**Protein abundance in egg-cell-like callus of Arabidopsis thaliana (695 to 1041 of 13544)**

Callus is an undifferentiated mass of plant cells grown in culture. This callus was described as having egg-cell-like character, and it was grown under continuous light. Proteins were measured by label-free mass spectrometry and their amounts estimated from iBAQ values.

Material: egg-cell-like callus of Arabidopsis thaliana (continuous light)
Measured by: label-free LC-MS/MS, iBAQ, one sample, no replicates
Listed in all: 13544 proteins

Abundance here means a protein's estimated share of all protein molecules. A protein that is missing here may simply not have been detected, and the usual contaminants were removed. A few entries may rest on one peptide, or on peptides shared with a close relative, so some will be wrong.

695. HDT2 – Histone deacetylase HDT2 | 0.031%
696. ARP7 – Actin-related protein 7 | 0.031%
697. SCPL49 – Serine carboxypeptidase-like 49 | 0.031%
698. TSA1 – Tryptophan synthase alpha chain, chloroplastic | 0.031%
699. At2g27330 – At2g27330 | 0.031%
700. GSTF7 – Glutathione S-transferase F7 | 0.031%
701. PDC2 – Pyruvate decarboxylase 2 | 0.031%
702. NAI2 – TSA1-like protein | 0.031%
703. At5g05010 – Coatomer subunit delta | 0.031%
704. PURA – Adenylosuccinate synthetase, chloroplastic | 0.031%
705. At3g02200 – Eukaryotic translation initiation factor 3 subunit M | 0.031%
706. VHA-G1 – V-type proton ATPase subunit G1 | 0.03%
707. CAT3 – Catalase-3 | 0.03%
708. RPS29A – Small ribosomal subunit protein uS14z/uS14y/uS14x | 0.03%
709. SPR1 – Protein SPIRAL1 | 0.03%
710. Mge2 – GrpE protein homolog 2, mitochondrial | 0.03%
711. GAL1 – Galactokinase | 0.03%
712. PGM – Phosphoglycerate mutase-like protein | 0.03%
713. TRX1 – Thioredoxin H1 | 0.03%
714. PGI1 – Glucose-6-phosphate isomerase 1, chloroplastic | 0.03%
715. MAP2B – Methionine aminopeptidase 2B | 0.03%
716. At3g03920 – Putative H/ACA ribonucleoprotein complex subunit 1-like protein 1 | 0.03%
717. EMB2360 – Glutathione reductase, chloroplastic | 0.03%
718. TWN2 – Valine--tRNA ligase, mitochondrial 1 | 0.03%
719. SSU3 – 3-isopropylmalate dehydratase small subunit 3 | 0.03%
720. STR1 – Thiosulfate/3-mercaptopyruvate sulfurtransferase 1, mitochondrial | 0.03%
721. PYRB – Aspartate carbamoyltransferase, chloroplastic | 0.03%
722. NUP62 – Nuclear pore complex protein NUP62 | 0.03%
723. At4g08520 – Coatomer subunit zeta-3 | 0.03%
724. At4g36195 – Prolyl carboxypeptidase like protein | 0.03%
725. PYRE-F – Uridine 5'-monophosphate synthase | 0.03%
726. SKS1 – Monocopper oxidase-like protein SKS1 | 0.03%
727. At2g20360 – NADH dehydrogenase [ubiquinone] 1 alpha subcomplex subunit 9, mitochondrial | 0.03%
728. FYPP3 – Phytochrome-associated serine/threonine-protein phosphatase 3 | 0.03%
729. At2g04520 – Eukaryotic translation initiation factor 4C | 0.03%
730. RPS25E – Small ribosomal subunit protein eS25w | 0.03%
731. MPC4 – Mitochondrial pyruvate carrier 4 | 0.03%
732. PRXIIE – Peroxiredoxin-2E, chloroplastic | 0.03%
733. At1g47710 – Serpin-ZX | 0.029%
734. GLX2-2 – Hydroxyacylglutathione hydrolase cytoplasmic | 0.029%
735. PAP10 – Purple acid phosphatase 10 | 0.029%
736. APF2 – Aspartyl protease family protein 2 | 0.029%
737. At2g37690 – phosphoribosylaminoimidazole carboxylase | 0.029%
738. AT3G62840 | 0.029%
739. AHB1 – Anaerobic nitrite reductase AHB1 | 0.029%
740. At2g33845 – Expressed protein | 0.029%
741. CPK3 – Calcium-dependent protein kinase 3 | 0.029%
742. At1g16350 – Inosine-5'-monophosphate dehydrogenase 2 | 0.029%
743. At1g62020 – Coatomer subunit alpha-1 | 0.029%
744. NUDT3 – Nudix hydrolase 3 | 0.029%
745. RIN1 – RuvB-like protein 1 | 0.029%
746. MFP2 – Peroxisomal fatty acid beta-oxidation multifunctional protein MFP2 | 0.029%
747. TMN9 – Transmembrane 9 superfamily member 9 | 0.029%
748. At5g53650 – Transmembrane protein | 0.029%
749. RPS16C – Small ribosomal subunit protein uS9x | 0.029%
750. At3g62530 – Uncharacterized protein At3g62530 | 0.029%
751. CBR2 – NADH-cytochrome b5 reductase-like protein | 0.029%
752. SUS4 – Sucrose synthase 4 | 0.029%
753. PGM1 – 2,3-bisphosphoglycerate-independent phosphoglycerate mutase 1 | 0.029%
754. BGLU15 – Beta-glucosidase 15 | 0.029%
755. OST48 – Dolichyl-diphosphooligosaccharide--protein glycosyltransferase 48 kDa subunit | 0.029%
756. RPN9B – 26S proteasome non-ATPase regulatory subunit 13 homolog B | 0.029%
757. GYRA – DNA gyrase subunit A, chloroplastic/mitochondrial | 0.029%
758. AMC4 – Metacaspase-4 | 0.029%
759. At4g13200 – Uncharacterized protein At4g13200, chloroplastic | 0.029%
760. PDH-E1 ALPHA – Pyruvate dehydrogenase E1 component subunit alpha-3, chloroplastic | 0.028%
761. EXL2 – Protein EXORDIUM-like 2 | 0.028%
762. VAMP711 – Vesicle-associated membrane protein 711 | 0.028%
763. PYD3 – Beta-ureidopropionase | 0.028%
764. PRS5 – Ribose-phosphate pyrophosphokinase 5, chloroplastic | 0.028%
765. FUM1 – Fumarate hydratase 1, mitochondrial | 0.028%
766. HDT1 – Histone deacetylase HDT1 | 0.028%
767. LKHA4 – Leucine aminopeptidase | 0.028%
768. At3g57890 – TBCC domain-containing protein 1 | 0.028%
769. At4g29480 – (thale cress) hypothetical protein | 0.028%
770. PDX12 – Pyridoxal 5'-phosphate synthase-like subunit PDX1.2 | 0.028%
771. KAS2 – 3-oxoacyl-[acyl-carrier-protein] synthase II, chloroplastic | 0.028%
772. SRC2 – Protein SRC2 homolog | 0.028%
773. At5g67630 – RuvB-like helicase | 0.028%
774. GSTF8 – Glutathione S-transferase F8, chloroplastic | 0.028%
775. At1g51650 – ATP synthase subunit epsilon, mitochondrial | 0.028%
776. DHAR2 – Glutathione S-transferase DHAR2 | 0.028%
777. At4g39280 – Phenylalanine--tRNA ligase alpha subunit, cytoplasmic | 0.028%
778. DRP1E – Phragmoplastin DRP1E | 0.028%
779. PP2AA2 – Serine/threonine-protein phosphatase 2A 65 kDa regulatory subunit A beta isoform | 0.028%
780. At5g44320 – Eukaryotic translation initiation factor 3 subunit D | 0.028%
781. RFNR2 – Ferredoxin--NADP reductase, root isozyme 2, chloroplastic | 0.028%
782. HSP70-4 – Heat shock 70 kDa protein 4 | 0.028%
783. COX5B-1 – Cytochrome c oxidase subunit 5b-1, mitochondrial | 0.028%
784. RPL13D – Large ribosomal subunit protein eL13x | 0.027%
785. GRF3 – 14-3-3-like protein GF14 psi | 0.027%
786. CYFBP – Fructose-1,6-bisphosphatase, cytosolic | 0.027%
787. At4g17085 – Membrane lipoprotein | 0.027%
788. AT1G70770 | 0.027%
789. RBG8 – Glycine-rich RNA-binding protein 8 | 0.027%
790. CEQORH – Chloroplast envelope quinone oxidoreductase homolog | 0.027%
791. LAP2 – Leucine aminopeptidase 2, chloroplastic | 0.027%
792. PP2AA1 – Serine/threonine-protein phosphatase 2A 65 kDa regulatory subunit A alpha isoform | 0.027%
793. At1g63660 – GMP synthase [glutamine-hydrolyzing] | 0.027%
794. SKP1A – SKP1-like protein 1A | 0.027%
795. FHY – Bifunctional riboflavin kinase/FMN phosphatase | 0.027%
796. SKU5 – Monocopper oxidase-like protein SKU5 | 0.027%
797. CAC2 – Biotin carboxylase, chloroplastic | 0.027%
798. PABN1 – Polyadenylate-binding protein 1 | 0.027%
799. HSK – Homoserine kinase | 0.027%
800. TIF4A-2 – Eukaryotic initiation factor 4A-2 | 0.027%
801. AXR1 – NEDD8-activating enzyme E1 regulatory subunit AXR1 | 0.027%
802. RGP5 – Probable UDP-arabinopyranose mutase 5 | 0.027%
803. RANBP1C – Ran-binding protein 1 homolog c | 0.027%
804. VEP1 – 3-oxo-Delta(4,5)-steroid 5-beta-reductase | 0.027%
805. GAMMACAL1 – Gamma carbonic anhydrase-like 1, mitochondrial | 0.027%
806. CYP71B6 – Cytochrome P450 71B6 | 0.027%
807. RANGAP1 – RAN GTPase-activating protein 1 | 0.027%
808. AAE3 – Oxalate--CoA ligase | 0.027%
809. LSM7 – Sm-like protein LSM7 | 0.027%
810. NAD9 – NADH dehydrogenase [ubiquinone] iron-sulfur protein 3 | 0.027%
811. At1g65820 – Glutathione S-transferase 3, mitochondrial | 0.027%
812. At1g52360 – Coatomer subunit beta'-2 | 0.027%
813. At5g44720 – (thale cress) hypothetical protein | 0.027%
814. At1g72550 – Phenylalanine--tRNA ligase beta subunit, cytoplasmic | 0.027%
815. At5g02050 – At5g02050 | 0.027%
816. RFNR1 – Ferredoxin--NADP reductase, root isozyme 1, chloroplastic | 0.027%
817. LA1 – La protein 1 | 0.027%
818. NOP5-1 – Probable nucleolar protein 5-1 | 0.026%
819. PATL1 – Patellin-1 | 0.026%
820. ATX1 – Copper transport protein ATX1 | 0.026%
821. PRP8A – Pre-mRNA-processing-splicing factor 8A | 0.026%
822. At2g21250 – NAD(P)-linked oxidoreductase superfamily protein | 0.026%
823. IMDH1 – 3-isopropylmalate dehydrogenase 1, chloroplastic | 0.026%
824. ALDH7B4 – Aldehyde dehydrogenase family 7 member B4 | 0.026%
825. OMR1 – Threonine dehydratase biosynthetic, chloroplastic | 0.026%
826. TMN12 – Transmembrane 9 superfamily member 12 | 0.026%
827. At1g60710 – Probable aldo-keto reductase 4 | 0.026%
828. GDI2 – Guanosine nucleotide diphosphate dissociation inhibitor 2 | 0.026%
829. CSP2 – Cold shock protein 2 | 0.026%
830. At1g19130 – RmlC-like jelly roll fold protein | 0.026%
831. At5g18470 – Bulb-type lectin domain-containing protein | 0.026%
832. LACS4 – Long chain acyl-CoA synthetase 4 | 0.026%
833. UBP13 – Ubiquitin C-terminal hydrolase 13 | 0.026%
834. WPP2 – WPP domain-containing protein 2 | 0.026%
835. MPC3 – Mitochondrial pyruvate carrier 3 | 0.026%
836. MTHFR1 – Methylenetetrahydrofolate reductase (NADH) 1 | 0.026%
837. At1g22410 – Phospho-2-dehydro-3-deoxyheptonate aldolase | 0.026%
838. VHA-H – V-type proton ATPase subunit H | 0.026%
839. At3g02760 – Histidine--tRNA ligase, cytoplasmic | 0.026%
840. NAA10 – N-terminal acetyltransferase A complex catalytic subunit NAA10 | 0.026%
841. AT5G08060 | 0.026%
842. TOC75-3 – Protein TOC75-3, chloroplastic | 0.026%
843. CSE – Caffeoylshikimate esterase | 0.026%
844. At1g12010 – 1-aminocyclopropane-1-carboxylate oxidase 3 | 0.026%
845. SDH – Sorbitol dehydrogenase | 0.026%
846. SHM2 – Serine hydroxymethyltransferase 2, mitochondrial | 0.026%
847. PFD2 – Prefoldin subunit 2 | 0.026%
848. PLC2 – Phosphoinositide phospholipase C 2 | 0.026%
849. At3g12050 – Uncharacterized protein At3g12050 | 0.026%
850. QCR7-1 – Cytochrome b-c1 complex subunit 7-1, mitochondrial | 0.026%
851. At3g03270 – (thale cress) hypothetical protein | 0.026%
852. SAP130A | 0.026%
853. CLPB3 – Chaperone protein ClpB3, chloroplastic | 0.026%
854. HON4 | 0.026%
855. DRP1A – Phragmoplastin DRP1A | 0.026%
856. BTR1 – Protein BTR1 | 0.025%
857. PPI1 – Proton pump-interactor 1 | 0.025%
858. At2g20940 – DUF1279 domain-containing protein | 0.025%
859. ATP4 – ATP synthase protein MI25 | 0.025%
860. At5g63680 – Pyruvate kinase | 0.025%
861. STR16 – Thiosulfate sulfurtransferase 16, chloroplastic | 0.025%
862. AT3G07480 | 0.025%
863. NRPB5A – DNA-directed RNA polymerases II and IV subunit 5A | 0.025%
864. CYP73A5 – Trans-cinnamate 4-monooxygenase | 0.025%
865. MTHFR2 – Methylenetetrahydrofolate reductase (NADH) 2 | 0.025%
866. EMB1467 – NADH dehydrogenase [ubiquinone] iron-sulfur protein 1, mitochondrial | 0.025%
867. LRX4 – Leucine-rich repeat extensin-like protein 4 | 0.025%
868. CSP1 – Cold shock protein 1 | 0.025%
869. RABH1B – Ras-related protein RABH1b | 0.025%
870. CYS6 – Cysteine proteinase inhibitor 6 | 0.025%
871. At5g61510 – Probable quinone oxidoreductase | 0.025%
872. COX6B-1 – Cytochrome c oxidase subunit 6b-1 | 0.025%
873. GYRBM – DNA gyrase subunit B, mitochondrial | 0.025%
874. At1g66430 – Probable fructokinase-6, chloroplastic | 0.025%
875. SYP132 – Syntaxin-132 | 0.025%
876. CSD3 – Superoxide dismutase [Cu-Zn] 3 | 0.025%
877. AIG2B – Protein AIG2 B | 0.025%
878. GLYR1 – Glyoxylate/succinic semialdehyde reductase 1 | 0.025%
879. ARL8A – ADP-ribosylation factor-like protein 8a | 0.025%
880. NQR – NADPH:quinone oxidoreductase | 0.025%
881. NLP2 – Deaminated glutathione amidase, chloroplastic/cytosolic | 0.025%
882. At5g09550 – Guanosine nucleotide diphosphate dissociation inhibitor At5g09550 | 0.025%
883. OVA9 – Glutamine--tRNA ligase, cytoplasmic | 0.025%
884. At5g65750 – 2-oxoglutarate dehydrogenase, E1 component | 0.025%
885. PATL4 – Patellin-4 | 0.024%
886. AT5G59613 | 0.024%
887. CLPP2 – ATP-dependent Clp protease proteolytic subunit 2, mitochondrial | 0.024%
888. AT4G14420 | 0.024%
889. PRP19A – Pre-mRNA-processing factor 19 homolog 1 | 0.024%
890. At3g23325 – Uncharacterized protein At3g23325 | 0.024%
891. RS41 – Serine/arginine-rich splicing factor RS41 | 0.024%
892. RBG3 – Glycine-rich RNA-binding protein 3, mitochondrial | 0.024%
893. ASE2 – Amidophosphoribosyltransferase 2, chloroplastic | 0.024%
894. At1g22280 – Probable protein phosphatase 2C 9 | 0.024%
895. HON5 | 0.024%
896. At2g32520 – Alpha/beta-Hydrolases superfamily protein | 0.024%
897. TRX4 – Thioredoxin H4 | 0.024%
898. At3g13860 – Chaperonin CPN60-like 2, mitochondrial | 0.024%
899. TIC110 – Protein TIC110, chloroplastic | 0.024%
900. ADF2 – Actin-depolymerizing factor 2 | 0.024%
901. At1g10590 – At1g10590/F20B24_1 | 0.024%
902. CLPP5 – ATP-dependent Clp protease proteolytic subunit 5, chloroplastic | 0.024%
903. At5g04830 – (thale cress) hypothetical protein | 0.024%
904. RZ1A – Glycine-rich RNA-binding protein RZ1A | 0.024%
905. UBC27 – Ubiquitin-conjugating enzyme E2 27 | 0.024%
906. At1g49740 – (thale cress) hypothetical protein | 0.024%
907. RPS9C – Small ribosomal subunit protein uS4y | 0.024%
908. G6PD2 – Glucose-6-phosphate 1-dehydrogenase 2, chloroplastic | 0.024%
909. SAM2 – S-adenosylmethionine synthase 2 | 0.024%
910. At4g21105 – Cytochrome-c oxidase/ electron carrier | 0.024%
911. TSB2 – Tryptophan synthase beta chain 2, chloroplastic | 0.024%
912. ABCE2 – ABC transporter E family member 2 | 0.024%
913. At3g15260 – Probable protein phosphatase 2C 39 | 0.024%
914. At3g57050 – Cystathionine beta-lyase, chloroplastic | 0.024%
915. OASB – Cysteine synthase, chloroplastic/chromoplastic | 0.024%
916. ALDH10A8 – Aminoaldehyde dehydrogenase ALDH10A8, chloroplastic | 0.024%
917. DHAD – Dihydroxy-acid dehydratase, chloroplastic | 0.024%
918. At4g27585 – Band 7 domain-containing protein | 0.024%
919. TPL – Protein TOPLESS | 0.024%
920. DCP5 – Protein decapping 5 | 0.024%
921. BOU – Mitochondrial carnitine/acylcarnitine carrier-like protein | 0.024%
922. FBA2 – Fructose-bisphosphate aldolase 2, chloroplastic | 0.024%
923. PMM – Phosphomannomutase | 0.024%
924. At1g30070 – Calcyclin-binding protein | 0.023%
925. AGO9 – Protein argonaute 9 | 0.023%
926. D14 – Strigolactone esterase D14 | 0.023%
927. UGE1 – Bifunctional UDP-glucose 4-epimerase and UDP-xylose 4-epimerase 1 | 0.023%
928. RPN2 – Dolichyl-diphosphooligosaccharide--protein glycosyltransferase subunit 2 | 0.023%
929. AIP1-2 – Actin-interacting protein 1-2 | 0.023%
930. HPR2 – Glyoxylate/hydroxypyruvate reductase A HPR2 | 0.023%
931. OEP37 – Outer envelope pore protein 37, chloroplastic | 0.023%
932. CYP22 – Peptidyl-prolyl cis-trans isomerase CYP22 | 0.023%
933. At4g09670 – Uncharacterized oxidoreductase At4g09670 | 0.023%
934. PHB4 – Prohibitin-4, mitochondrial | 0.023%
935. At1g22510 – E3 ubiquitin-protein ligase RNF170 | 0.023%
936. PAT – Bifunctional aspartate aminotransferase and glutamate/aspartate-prephenate aminotransferase | 0.023%
937. AHASS1 – Acetolactate synthase small subunit 1, chloroplastic | 0.023%
938. RH38 – DEAD-box ATP-dependent RNA helicase 38 | 0.023%
939. At3g18860 – Transducin family protein / WD-40 repeat family protein | 0.023%
940. CIB22 – NADH dehydrogenase [ubiquinone] 1 beta subcomplex subunit 9 | 0.023%
941. At1g27090 – (thale cress) hypothetical protein | 0.023%
942. emb2734 | 0.023%
943. NRPB11 – DNA-directed RNA polymerases II, IV and V subunit 11 | 0.023%
944. CSN5A – COP9 signalosome complex subunit 5a | 0.023%
945. At3g24170 – Glutathione reductase, cytosolic | 0.023%
946. At5g02240 – Uncharacterized protein At5g02240 | 0.023%
947. FKBP15-1 – Peptidyl-prolyl cis-trans isomerase FKBP15-1 | 0.023%
948. At2g44790 – Uclacyanin-2 | 0.023%
949. At2g35010 – Thioredoxin O1, mitochondrial | 0.023%
950. RD21B – Probable cysteine protease RD21B | 0.023%
951. ENO3 – Cytosolic enolase 3 | 0.023%
952. AT5G05520 | 0.023%
953. LYM2 – LysM domain-containing GPI-anchored protein 2 | 0.023%
954. NLP3 – Omega-amidase, chloroplastic | 0.023%
955. RPL9D – Large ribosomal subunit protein uL6x | 0.023%
956. AGAL1 – Alpha-galactosidase 1 | 0.023%
957. AT5G63620 | 0.023%
958. DHS1 – Phospho-2-dehydro-3-deoxyheptonate aldolase 1, chloroplastic | 0.023%
959. FAD-OXR – Berberine bridge enzyme-like 22 | 0.022%
960. MIRO1 – Mitochondrial Rho GTPase 1 | 0.022%
961. PCK2 – Phosphoenolpyruvate carboxykinase (ATP) 2 | 0.022%
962. At5g10920 – Argininosuccinate lyase, chloroplastic | 0.022%
963. UBP6 – Ubiquitin carboxyl-terminal hydrolase 6 | 0.022%
964. IVD – Isovaleryl-CoA dehydrogenase, mitochondrial | 0.022%
965. CPN60B3 – Chaperonin 60 subunit beta 3, chloroplastic | 0.022%
966. AIM1 – Peroxisomal fatty acid beta-oxidation multifunctional protein AIM1 | 0.022%
967. VAMP721 – Vesicle-associated membrane protein 721 | 0.022%
968. CP31A – 31 kDa ribonucleoprotein, chloroplastic | 0.022%
969. At2g22230 – 3-hydroxyacyl-[acyl-carrier-protein] dehydratase | 0.022%
970. At3g09350 – Fes1A | 0.022%
971. At5g16450 – Putative 4-hydroxy-4-methyl-2-oxoglutarate aldolase 2 | 0.022%
972. RABA1C – Ras-related protein RABA1c | 0.022%
973. PYRD – Dihydroorotate dehydrogenase (quinone), mitochondrial | 0.022%
974. SEC23F – Protein transport protein SEC23 F | 0.022%
975. IGPS – Indole-3-glycerol phosphate synthase, chloroplastic | 0.022%
976. DRP2B – Dynamin-2B | 0.022%
977. HISN4 – Imidazole glycerol phosphate synthase hisHF, chloroplastic | 0.022%
978. At3g11400 – Eukaryotic translation initiation factor 3 subunit like protein | 0.022%
979. NCL – Sodium/calcium exchanger NCL | 0.022%
980. TOM20-2 – Mitochondrial import receptor subunit TOM20-2 | 0.022%
981. At1g71950 – Inhibitor I9 domain-containing protein | 0.022%
982. TIM13 – Mitochondrial import inner membrane translocase subunit TIM13 | 0.022%
983. DHS2 – Phospho-2-dehydro-3-deoxyheptonate aldolase 2, chloroplastic | 0.022%
984. At1g76160 – Pectinesterase, putative | 0.022%
985. At4g02580 – NADH dehydrogenase [ubiquinone] flavoprotein 2, mitochondrial | 0.022%
986. atpB – ATP synthase subunit beta, chloroplastic | 0.022%
987. VIP3 – WD repeat-containing protein VIP3 | 0.022%
988. ATTI1 – Defensin-like protein 195 | 0.022%
989. GLN1-1 – Glutamine synthetase cytosolic isozyme 1-1 | 0.022%
990. SEC24A – Protein transport protein SEC24 A | 0.022%
991. At2g35040 – MGS-like domain-containing protein | 0.022%
992. PUR5 – Phosphoribosylformylglycinamidine cyclo-ligase, chloroplastic | 0.022%
993. PER54 – Peroxidase 54 | 0.022%
994. TOC34 – Translocase of chloroplast 34, chloroplastic | 0.022%
995. ASP3 – Aspartate aminotransferase 3, chloroplastic | 0.022%
996. HSR4 – Protein HYPER-SENSITIVITY-RELATED 4 | 0.022%
997. LYM1 – LysM domain-containing GPI-anchored protein 1 | 0.022%
998. RACK1C – Small ribosomal subunit protein RACK1x | 0.021%
999. At2g43780 – At2g43780/F18O19.11 | 0.021%
1000. GSH2 – Glutathione synthetase, chloroplastic | 0.021%
1001. AXS2 – UDP-D-apiose/UDP-D-xylose synthase 2 | 0.021%
1002. LTA3 – Dihydrolipoyllysine-residue acetyltransferase component 1 of pyruvate dehydrogenase complex, mitochondrial | 0.021%
1003. PAF2 – Proteasome subunit alpha type-1-B | 0.021%
1004. SE – Serrate RNA effector molecule | 0.021%
1005. GRXC4 – Glutaredoxin-C4 | 0.021%
1006. CRRSP55 – Cysteine-rich repeat secretory protein 55 | 0.021%
1007. OOP – Organellar oligopeptidase A, chloroplastic/mitochondrial | 0.021%
1008. At3g15090 – AT3g15090/K15M2_24 | 0.021%
1009. APT3 – Adenine phosphoribosyltransferase 3 | 0.021%
1010. COX2 – Cytochrome c oxidase subunit 2 | 0.021%
1011. GLDP1 – Glycine dehydrogenase (decarboxylating) 1, mitochondrial | 0.021%
1012. APP1 – Aminopeptidase P1 | 0.021%
1013. RPL31B – Large ribosomal subunit protein eL31y | 0.021%
1014. RER3 – Protein RETICULATA-RELATED 3, chloroplastic | 0.021%
1015. At1g55160 – WAS/WASL-interacting family protein | 0.021%
1016. MSI2 – WD-40 repeat-containing protein MSI2 | 0.021%
1017. AGP31 – Non-classical arabinogalactan protein 31 | 0.021%
1018. HAG2 – Histone acetyltransferase type B catalytic subunit | 0.021%
1019. FPGS1 – Folylpolyglutamate synthase | 0.021%
1020. NBP35 – Cytosolic Fe-S cluster assembly factor NBP35 | 0.021%
1021. CXE18 – Probable carboxylesterase 18 | 0.021%
1022. At2g32240 – At2g32240/F22D22.1 | 0.021%
1023. At1g71840 – Transducin family protein / WD-40 repeat family protein | 0.021%
1024. RAE1 – Protein RAE1 | 0.021%
1025. FER4 – Ferritin-4, chloroplastic | 0.021%
1026. At3g07090 – AT3G07090 protein | 0.021%
1027. CYT1 – Mannose-1-phosphate guanylyltransferase 1 | 0.021%
1028. ACT1 | 0.021%
1029. ASE1 – Amidophosphoribosyltransferase 1, chloroplastic | 0.021%
1030. DIM – Delta(24)-sterol reductase | 0.021%
1031. At2g34250 – AT2G34250 protein | 0.021%
1032. ISS1 – Aromatic aminotransferase ISS1 | 0.021%
1033. AT5G41970 | 0.021%
1034. SHM1 – Serine hydroxymethyltransferase 1, mitochondrial | 0.021%
1035. At4g32605 – AT4G32605 protein | 0.02%
1036. HMT-2 – Homocysteine S-methyltransferase 2 | 0.02%
1037. PPA2 – Soluble inorganic pyrophosphatase 2 | 0.02%
1038. CAD1 – Probable cinnamyl alcohol dehydrogenase 1 | 0.02%
1039. APXT – L-ascorbate peroxidase T, chloroplastic | 0.02%
1040. At3g62310 – Probable pre-mRNA-splicing factor ATP-dependent RNA helicase DEAH2 | 0.02%
1041. RH21 – DEAD-box ATP-dependent RNA helicase 21 | 0.02%